## Ile-Trp

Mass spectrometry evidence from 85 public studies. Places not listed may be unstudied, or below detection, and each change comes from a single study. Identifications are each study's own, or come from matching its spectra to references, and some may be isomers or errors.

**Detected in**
- feces (Mus musculus)  15 studies
- feces (Homo sapiens)  8 studies
- cecal contents (Mus musculus)  5 studies
- colon contents (Mus musculus)  5 studies
- cecal contents (Gallus gallus)  2 studies
- saliva (Homo sapiens)  2 studies
- liver (Mus musculus)  2 studies
- intestinal contents (Acrossocheilus fasciatus)  1 study
- cultured cells (Alexandrium pacificum)  1 study
- feces (Andrias davidianus)  1 study
- whole body (Anopheles coluzzii with Plasmodium falciparum)  1 study
- hindgut (Apis mellifera)  1 study
- abdomen (Apis mellifera)  1 study
- whole plant (Arabidopsis thaliana)  1 study
- leaf (Arabidopsis thaliana)  1 study
- leaf (Arabidopsis thaliana with Pseudomonas syringae)  1 study
- fruiting body (Auricularia heimuer)  1 study
- leaf (Avena sativa)  1 study
- cultured cells (Bacillus siamensis)  1 study
- rumen fluid (Bos taurus)  1 study
- jejunal contents (Bos taurus)  1 study
- feces (Bos taurus)  1 study
- seed (Chenopodium album)  1 study
- seed (Chenopodium formosanum)  1 study
- seed (Chenopodium quinoa)  1 study
- cultured cells (Chromochloris zofingiensis)  1 study
- pistil (Clematis)  1 study
- intestine (Ctenopharyngodon idella)  1 study
- liver (Eleutheronema tetradactylum)  1 study
- jejunal contents (Gallus gallus)  1 study
- leaf (Ginkgo biloba)  1 study
- leaf (Glycine max)  1 study
- root (Glycine max)  1 study
- seed (Glycine max)  1 study
- stem (Glycine max)  1 study
- HEK293 cells (Homo sapiens)  1 study
- breast milk (Homo sapiens)  1 study
- skin fibroblasts (Homo sapiens)  1 study
- intestinal contents (Micropterus salmoides)  1 study
- hepatocellular carcinoma (Mus musculus)  1 study
- feces (Mus musculus with Limosilactobacillus fermentum)  1 study
- feces (Mus musculus with Saccharomyces boulardii)  1 study
- intestine (Mus musculus)  1 study
- intestinal contents (Mus musculus)  1 study
- colon (Mus musculus)  1 study
- NIH-3T3 cells (Mus musculus)  1 study
- cultured cells (Nostoc sp.)  1 study
- rumen fluid (Ovis aries)  1 study
- feces (Ovis aries)  1 study
- mycelium (Penicillium italicum)  1 study
- cultured cells (Proteus mirabilis)  1 study
- cecal contents (Rattus norvegicus)  1 study
- feces (Rhinolophus ferrumequinum)  1 study
- fruit (Solanum lycopersicum)  1 study

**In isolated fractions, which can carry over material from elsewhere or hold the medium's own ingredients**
- cultured cells, culture medium (Saccharomyces cerevisiae)  2 studies
- cultured cells, culture medium (Akkermansia muciniphila)  1 study
- cell suspension culture, soluble fraction (Arabidopsis thaliana)  1 study
- cultured cells, culture medium (Enterococcus faecium)  1 study
- cultured cells, culture medium (Rhizopus microsporus)  1 study
- cultured cells, culture medium (Saccharomyces cerevisiae with Weissella confusa)  1 study
- cultured cells, culture medium (Weissella confusa)  1 study

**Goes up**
- DSS-induced colitis vs healthy control [cecal contents of C57 mice]: 2.7× (n=8)
- 1% mucin in drinking water (1 month) vs normal water [feces of male C57BL/6N mice]: 2× (n=5)

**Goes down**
- after vs before S. cerevisiae F23 cultivation in Weissella-conditioned medium [culture supernatant of Saccharomyces cerevisiae F23 vs culture supernatant of Weissella confusa AR1038 grown in YPDM, filter-sterilized]: 1.6× (n=3)
- infants vs their mothers, 3 months postpartum [stool of human infants vs stool of postpartum mothers]: 6× (n=41)
- cefaclor exposure vs no antibiotic [feces of male C57BL/6J mice]: 2× (n=10)